# Polar metabolites detected in Staphylococcus aureus RN6390 cultures by HILIC LC-MS

Staphylococcus aureus strain RN6390 was grown in LB broth. Some cultures were exposed to antibacterial compounds at four times their minimum inhibitory concentration, and cultures were sampled at 0, 2 and 4 hours after addition. The compounds included hits from a screen of small polar molecules and known antibiotics. Cells were quenched in the cold, washed, and extracted with chloroform–methanol–water, and polar metabolites were profiled by hydrophilic interaction chromatography coupled to high-resolution mass spectrometry.

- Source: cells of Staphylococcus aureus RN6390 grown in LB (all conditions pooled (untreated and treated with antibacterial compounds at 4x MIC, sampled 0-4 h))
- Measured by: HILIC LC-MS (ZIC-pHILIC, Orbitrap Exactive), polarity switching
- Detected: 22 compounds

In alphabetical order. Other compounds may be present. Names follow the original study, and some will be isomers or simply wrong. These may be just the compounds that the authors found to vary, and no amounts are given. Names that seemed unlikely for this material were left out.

- Adenine
- Adenosine
- ADP
- AMP
- ATP
- CDP
- Citric acid
- CMP
- CTP
- Cytidine
- dCTP
- Deoxyadenosine
- Deoxyuridine
- dUMP
- GMP
- GTP
- Guanine
- Malic acid
- Succinic acid
- Thymine
- Uracil
- UTP

Most of the names are nucleotide-pool metabolites. They include phosphates of adenosine (AMP, ADP, ATP), cytidine (CMP, CDP, CTP), guanosine (GMP, GTP) and uridine (UTP), deoxynucleotides such as dCTP and dUMP, and free bases and nucleosides. The remainder are the citric acid cycle intermediates citrate, malate and succinate. The list pools treated and untreated samples and gives no amounts, so it shows only what was detected, not how levels differ between conditions.